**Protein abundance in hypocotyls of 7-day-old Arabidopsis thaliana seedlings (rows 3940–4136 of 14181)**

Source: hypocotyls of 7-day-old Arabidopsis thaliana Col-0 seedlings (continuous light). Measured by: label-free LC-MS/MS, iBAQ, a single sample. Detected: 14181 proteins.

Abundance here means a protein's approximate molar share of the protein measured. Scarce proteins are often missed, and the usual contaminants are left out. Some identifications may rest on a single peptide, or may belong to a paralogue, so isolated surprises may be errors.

Amine oxidase [copper-containing] alpha 3, peroxisomal (CuAOalpha3) [F4IAX1]: 25 ppm; AT4g26130/F20B18_240 (At4g26130) [AT4G26130]: 25 ppm; Auxin transporter protein 1 (AUX1) [Q96247]: 25 ppm; Probable ethanolamine kinase (EMB1187) [O81024]: 25 ppm; Protein HOTHEAD (HTH) [Q9S746]: 25 ppm; Secretory carrier-associated membrane protein 3 (SCAMP3) [Q9M5P2]: 25 ppm; Metacaspase-1 (AMC1) [Q7XJE6]: 25 ppm; Ubiquitin-like protein 5 (UBL5) [Q9FGZ9]: 25 ppm; Vacuolar protein sorting-associated protein 32 homolog 2 (VPS32.2) [Q9SZE4]: 25 ppm; Translation initiation factor eIF2B subunit alpha (At1g72340) [AT1G72340]: 25 ppm; AT3G56010: 25 ppm; (thale cress) hypothetical protein (At5g10830) [AT5G10830]: 25 ppm.
E3 ubiquitin-protein ligase UPL3 (UPL3) [Q6WWW4]: 25 ppm; Probable carboxylesterase 4, mitochondrial (CXE4) [Q9FX93]: 25 ppm; Secretory carrier-associated membrane protein 4 (SCAMP4) [Q9C6X2]: 25 ppm; (thale cress) hypothetical protein (At1g53760) [AT1G53760]: 25 ppm; DEAD-box ATP-dependent RNA helicase 52 (RH52) [Q9M2F9]: 25 ppm; (thale cress) hypothetical protein (At3g28720) [AT3G28720]: 25 ppm; Proteasome assembly chaperone (At1g48170) [AT1G48170]: 25 ppm; LIM domain-containing protein WLIM2a (WLIN2A) [O04193]: 25 ppm; Uncharacterized protein At1g03900 (At1g03900) [Q681Q7]: 25 ppm; Ran-binding protein M homolog (RANBPM) [F4HYD7]: 25 ppm; Protein FREE1 (FREE1) [Q9ASS2]: 25 ppm; RNA-binding NOB1-like protein (NOB1) [Q9FLL1]: 25 ppm.
AT-hook motif nuclear-localized protein 13 (AHL13) [Q940I0]: 25 ppm; Protein AIG2 A (AIG2A) [P54121]: 25 ppm; High mobility group B protein 3 (HMGB3) [P93047]: 24 ppm; At1g75700 (At1g75510) [AT1G75510]: 24 ppm; J domain-containing protein (At2g20560) [AT2G20560]: 24 ppm; Protein STRICTOSIDINE SYNTHASE-LIKE 3 (SSL3) [Q8VWF6]: 24 ppm; Oleoyl-acyl carrier protein thioesterase 2, chloroplastic (FATA2) [Q9SV64]: 24 ppm; Eukaryotic translation initiation factor NCBP (NCBP) [Q9FK59]: 24 ppm; PP2A regulatory subunit TAP46 (TAP46) [Q8LDQ4]: 24 ppm; Uncharacterized protein At4g09620 (At4g09620) [AT4G09620]: 24 ppm; Pantothenate kinase 1 (PANK1) [O80765]: 24 ppm; Protein ORANGE-LIKE, chloroplastic (ORLIKE) [Q8VYD8]: 24 ppm.
Cysteine protease XCP1 (XCP1) [O65493]: 24 ppm; AT4G14000: 24 ppm; Nudix hydrolase 23, chloroplastic (NUDT23) [P93740]: 24 ppm; YTH domain-containing protein ECT4 (ECT4) [A0A1P8AS03]: 24 ppm; Probable alpha,alpha-trehalose-phosphate synthase [UDP-forming] 9 (TPS9) [Q9LRA7]: 24 ppm; KH domain-containing protein (At1g33680) [AT1G33680]: 24 ppm; Cysteine and histidine-rich domain-containing protein RAR1 (RAR1) [Q9SE33]: 24 ppm; Cysteine-rich repeat secretory protein 55 (CRRSP55) [Q9LV60]: 24 ppm; At1g19600 (At1g19600) [AT1G19600]: 24 ppm; FAD-dependent oxidoreductase domain-containing protein 1 (At5g48440) [AT5G48440]: 24 ppm; Protein SGT1 homolog A (SGT1A) [Q9SUR9]: 24 ppm; U1 small nuclear ribonucleoprotein A (U1A) [Q39244]: 24 ppm.
Long chain acyl-CoA synthetase 1 (LACS1) [O22898]: 24 ppm; Calnexin homolog 2 (At5g07340) [Q38798]: 24 ppm; At2g20330/F11A3.12 (At2g20330) [AT2G20330]: 24 ppm; GDSL esterase/lipase At3g48460 (At3g48460) [Q9STM6]: 24 ppm; Protein COFACTOR ASSEMBLY OF COMPLEX C SUBUNIT B CCB3, chloroplastic (CCB3) [Q8RWM7]: 24 ppm; AT5G42090: 24 ppm; (thale cress) hypothetical protein (At3g52470) [AT3G52470]: 24 ppm; Vacuolar protein sorting-associated protein 35C (VPS35C) [A8R7K9]: 24 ppm; Alpha-aminoadipic semialdehyde synthase (LKR/SDH) [Q9SMZ4]: 24 ppm; GCN5-related N-acetyltransferase 2, chloroplastic (NSI) [Q7X9V3]: 24 ppm; Glucan endo-1,3-beta-glucosidase 13 (At5g56590) [Q9FJU9]: 24 ppm; Aldehyde dehydrogenase 22A1 (ALDH22A1) [Q0WSF1]: 24 ppm.
Nudix hydrolase 14, chloroplastic (NUDT14) [Q9SZ63]: 24 ppm; Cytochrome P450 superfamily protein (At3g44970) [AT3G44970]: 24 ppm; Vacuolar protein sorting-associated protein 51 homolog (VPS51) [Q0WQ75]: 24 ppm; COP9 signalosome complex subunit 4 (CSN4) [Q8L5U0]: 24 ppm; Probable clathrin assembly protein At4g32285 (At4g32285) [Q8S9J8]: 24 ppm; LIM domain-containing protein WLIM2b (WLIM2B) [Q9M047]: 24 ppm; GRF1-interacting factor 2 (GIF2) [Q9MAL9]: 24 ppm; Serine carboxypeptidase-like 50 (SCPL50) [Q9M9Q6]: 24 ppm; Conserved oligomeric Golgi complex subunit 7 (COG7) [Q9FGN0]: 24 ppm; Nucleotide exchange factor Fes1 domain-containing protein (At3g51980) [AT3G51980]: 24 ppm; Uncharacterized protein At2g23090 (At2g23090) [O64818]: 24 ppm; Protein PEP-RELATED DEVELOPMENT ARRESTED 1, chloroplastic (PRDA1) [Q1H5E9]: 24 ppm.
Lipoxygenase 6, chloroplastic (LOX6) [Q9CAG3]: 24 ppm; Hydroxyethylthiazole kinase (THIM) [Q9LIQ4]: 24 ppm; Protein IQ-DOMAIN 2 (IQD2) [Q93ZH7]: 24 ppm; Dem protein (At3g19240) [AT3G19240]: 24 ppm; BRISC and BRCA1-A complex member 2 (At5g42470) [AT5G42470]: 24 ppm; Uncharacterized protein At2g30880 (At2g30880) [AT2G30880]: 24 ppm; Signal recognition particle 14 kDa protein (SRP14) [O04421]: 24 ppm; Zinc finger ZPR1-type domain-containing protein (At5g22480) [AT5G22480]: 24 ppm; Inner membrane protein ALBINO3, chloroplastic (ALB3) [Q8LBP4]: 24 ppm; Small ribosomal subunit protein mS29 (At1g16870) [AT1G16870]: 24 ppm; DnaJ protein ERDJ2B (ERDJ2B) [F4JIN3]: 24 ppm; Transcriptional corepressor LEUNIG_HOMOLOG (LUH) [O48847]: 24 ppm.
Acyl-CoA-binding domain-containing protein 1 (ACBP1) [Q9SM23]: 24 ppm; Metal ion-binding protein (At3g62010) [AT3G62010]: 24 ppm; Mitochondrial metalloendopeptidase OMA1 (OMA1) [Q9FLI5]: 24 ppm; Uncharacterized protein At3g11560 (At3g11560) [AT3G11560]: 24 ppm; Golgin candidate 6 (GC6) [B0F9L4]: 24 ppm; Disease resistance protein RPP8 (RPP8) [Q8W4J9]: 24 ppm; Protein ABC transporter 1, mitochondrial (ABC1) [Q9SBB2]: 24 ppm; Ubiquitin carboxyl-terminal hydrolase 2 (UCH2) [O04482]: 24 ppm; EMB2769 [AT3G13200]: 24 ppm; Protein RDM16 (RDM16) [Q9C7E7]: 24 ppm; Small ribosomal subunit protein mS47 (At4g31810) [Q8RXN4]: 24 ppm; RPM1-interacting protein 4 (RIN4) family protein (At2g04410) [AT2G04410]: 24 ppm.
Acyl-CoA N-acyltransferases (NAT) superfamily protein (At5g11340) [AT5G11340]: 24 ppm; Trihelix transcription factor GT-2 (GT-2) [Q39117]: 24 ppm; Serine/arginine-rich splicing factor SR45 (SR45) [Q9SEE9]: 24 ppm; Protein TIC 21, chloroplastic (TIC21) [Q9SHU7]: 24 ppm; RAF-like serine/threonine-protein kinase 24 (RAF24) [O64768]: 24 ppm; aspartyl aminopeptidase (At5g04710) [AT5G04710]: 24 ppm; Receptor-like kinase TMK3 (TMK3) [Q9SIT1]: 24 ppm; Probable LRR receptor-like serine/threonine-protein kinase At1g06840 (At1g06840) [C0LGD7]: 24 ppm; Ribonuclease 1 (RNS1) [P42813]: 24 ppm; (thale cress) hypothetical protein (At2g25800) [AT2G25800]: 24 ppm; ER membrane protein complex subunit 6 (At5g49540) [AT5G49540]: 23 ppm; ADP-glucose phosphorylase (At5g18200) [Q9FK51]: 23 ppm.
Coatomer subunit beta'-3 (At3g15980) [Q8L828]: 23 ppm; Protein VTE6, chloroplastic (VTE6) [Q9SYM0]: 23 ppm; DExH-box ATP-dependent RNA helicase DExH10 (HEN2) [Q9ZVW2]: 23 ppm; Chaperone protein dnaJ GFA2, mitochondrial (GFA2) [Q8GWW8]: 23 ppm; Polyadenylate-binding protein-interacting protein 11 (CID11) [Q9LPI5]: 23 ppm; Probable 6-phosphogluconolactonase 2 (PGL2) [Q8LG70]: 23 ppm; Plant UBX domain-containing protein 8 (PUX8) [F4JPR7]: 23 ppm; (thale cress) hypothetical protein (At2g35790) [AT2G35790]: 23 ppm; GATA zinc finger protein (At3g52610) [AT3G52610]: 23 ppm; CDK5RAP3 protein homolog (At5g06830) [Q9FG23]: 23 ppm; Lysophospholipid acyltransferase 1 (LPCAT1) [F4IDU4]: 23 ppm; Glucan endo-1,3-beta-glucosidase 8 (At1g64760) [Q6NKW9]: 23 ppm.
Sucrose synthase 3 (SUS3) [Q9M111]: 23 ppm; Digalactosyldiacylglycerol synthase 2, chloroplastic (DGD2) [Q8W1S1]: 23 ppm; 4-hydroxy-tetrahydrodipicolinate synthase 1, chloroplastic (DHDPS1) [Q9LZX6]: 23 ppm; NAD(P)-binding Rossmann-fold superfamily protein (At4g11410) [AT4G11410]: 23 ppm; Sucrase-like protein (At4g26620) [AT4G26620]: 23 ppm; Cellulose synthase A catalytic subunit 1 [UDP-forming] (CESA1) [O48946]: 23 ppm; DNA-directed RNA polymerase subunit beta (rpoB) [P50546]: 23 ppm; Cyclin-dependent kinases regulatory subunit 2 (CKS2) [Q9SJJ5]: 23 ppm; Mitochondrial import receptor subunit TOM20-3 (TOM20-3) [P82874]: 23 ppm; AT5G64670: 23 ppm; At2g27140 (At2g27140) [AT2G27140]: 23 ppm; Probable calcium-binding protein CML14 (CML14) [Q8VZ50]: 23 ppm.
AT3G62370 protein (At3g62370) [AT3G62370]: 23 ppm; Peroxidase 70 (PER70) [Q9FMI7]: 23 ppm; Phospholipase A(1) LCAT3 (LCAT3) [Q93V61]: 23 ppm; Golgin candidate 5 (GC5) [Q0WVL7]: 23 ppm; (thale cress) hypothetical protein (At5g46620) [AT5G46620]: 23 ppm; glucose-6-phosphate 1-epimerase (At3g01590) [AT3G01590]: 23 ppm; Cellulose synthase A catalytic subunit 6 [UDP-forming] (CESA6) [Q94JQ6]: 23 ppm; Prefoldin subunit 1 (PFD1) [Q94AF7]: 23 ppm; UDP-glycosyltransferase 71C3 (UGT71C3) [Q9LML7]: 23 ppm; Sec14p-like phosphatidylinositol transfer family protein (At1g75170) [AT1G75170]: 23 ppm; Beta-glucosidase 15 (BGLU15) [O64879]: 23 ppm; Sm-like protein LSM36B (LSM6B) [O22823]: 23 ppm.
(thale cress) hypothetical protein (At3g13845) [AT3G13845]: 23 ppm; Single-stranded DNA-binding protein WHY2, mitochondrial (WHY2) [Q8VYF7]: 23 ppm; Uncharacterized protein At1g07990 (At1g07990) [AT1G07990]: 23 ppm; Sister chromatid cohesion protein PDS5 homolog C (PDS5C) [Q8GUP3]: 23 ppm; Rubredoxin-like superfamily protein (At5g51010) [AT5G51010]: 23 ppm; Uncharacterized protein (At2g22795) [AT2G22795]: 23 ppm; Serine/arginine-rich SC35-like splicing factor SCL30 (SCL30) [Q8L3X8]: 23 ppm; Cellulose synthase-like protein D5 (CSLD5) [Q9SRW9]: 23 ppm; CCR4-NOT transcription complex subunit 11 (At5g18420) [AT5G18420]: 23 ppm; GDSL esterase/lipase At1g09390 (At1g09390) [O80522]: 23 ppm; (thale cress) hypothetical protein (At1g17620) [AT1G17620]: 23 ppm; Eukaryotic translation initiation factor 4G (EIF4G) [Q76E23]: 23 ppm.
DNA-directed RNA polymerase subunit beta' (rpoC1) [P56763]: 23 ppm; PI-PLC X domain-containing protein At5g67130 (At4g36945) [AT4G36945]: 23 ppm; Uncharacterized protein At2g12400 (At2g12400) [AT2G12400]: 23 ppm; Probable pectinesterase/pectinesterase inhibitor 16 (PME16) [Q9SKX2]: 23 ppm; Tropinone reductase homolog At2g29310 (At2g29310) [Q9ZW14]: 23 ppm; Preprotein translocase subunit SECE1 (SECE1) [O23342]: 23 ppm; Gamma carbonic anhydrase-like 2, mitochondrial (GAMMACAL2) [Q9SMN1]: 23 ppm; Leucine-rich repeat (LRR) family protein (At5g07910) [AT5G07910]: 23 ppm; Uncharacterized protein (At5g40080) [AT5G40080]: 23 ppm; Uncharacterized protein (At2g23390) [AT2G23390]: 23 ppm; Calcium-dependent protein kinase 1 (CPK1) [Q06850]: 23 ppm; Cysteine proteinase inhibitor 5 (CYS5) [Q41916]: 23 ppm.
3-beta hydroxysteroid dehydrogenase/isomerase domain-containing protein (At2g33630) [AT2G33630]: 23 ppm; DUF7733 domain-containing protein (At5g52420) [AT5G52420]: 23 ppm; Mitochondrial intermembrane space import and assembly protein 40 homolog (MIA40) [Q8GYJ4]: 23 ppm; endo-polygalacturonase (At1g23460) [AT1G23460]: 23 ppm; Protein SRC2 homolog (SRC2) [O04023]: 23 ppm; Expressed protein (At2g30930) [AT2G30930]: 23 ppm; Cytochrome P450 (At4g12300) [AT4G12300]: 23 ppm; Serine/threonine-protein phosphatase 7 (PP7) [Q9FN02]: 23 ppm; DEAD-box ATP-dependent RNA helicase 35 (RH35) [Q9LU46]: 23 ppm; Exocyst subunit Exo70 family protein (At5g59730) [AT5G59730]: 23 ppm; Vacuolar protein-sorting-associated protein 33 homolog (VPS33) [Q94KJ7]: 23 ppm; Exosome complex exonuclease RRP46 homolog (RRP46) [Q9LX74]: 23 ppm.
Putative lipid phosphate phosphatase 3, chloroplastic (LPP3) [Q8LFD1]: 23 ppm; Pathogenesis-related thaumatin superfamily protein (At1g73620) [AT1G73620]: 23 ppm; Asparagine--tRNA ligase, cytoplasmic 3 (SYNC3) [Q9SSK1]: 23 ppm; Membrane lipoprotein (At4g17085) [AT4G17085]: 23 ppm; Topless-related protein 2 (TPR2) [Q9LRZ0]: 23 ppm; At1g77550 (At1g77550) [AT1G77550]: 23 ppm; Xanthine dehydrogenase 1 (XDH1) [Q8GUQ8]: 23 ppm; Transcription initiation factor TFIID subunit 15b (TAF15B) [Q94KD0]: 23 ppm; Isoamylase 2, chloroplastic (ISA2) [Q8L735]: 23 ppm; Putative rRNA methyltransferase (At4g25730) [AT4G25730]: 23 ppm; DNA repair protein recA homolog 1, chloroplastic (RECA) [Q39199]: 23 ppm; Large ribosomal subunit protein eL20w (RPL18AD) [Q8L7K0]: 23 ppm.
LIM domain-containing protein PLIM2a (PLIM2A) [O80839]: 23 ppm; Putative transcription elongation factor SPT5 homolog 1 (At4g08350) [Q9STN3]: 23 ppm; PsbP domain-containing protein 5, chloroplastic (PPD5) [P82715]: 23 ppm; Proline transporter 1 (PROT1) [P92961]: 23 ppm; Plant UBX domain-containing protein 1 (PUX1) [Q9LK22]: 23 ppm.